CL 16:1_16:1_18:1_18:2

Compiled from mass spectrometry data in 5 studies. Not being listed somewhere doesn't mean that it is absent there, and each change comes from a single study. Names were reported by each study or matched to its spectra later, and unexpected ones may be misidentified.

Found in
  cultured cells (Candida albicans): 2 studies
  cancer-associated adipocytes (Mus musculus): 1 study
  cultured cells (Mycolicibacterium smegmatis): 1 study

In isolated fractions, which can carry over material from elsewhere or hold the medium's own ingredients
  flight muscle, mitochondria (Drosophila melanogaster): 1 study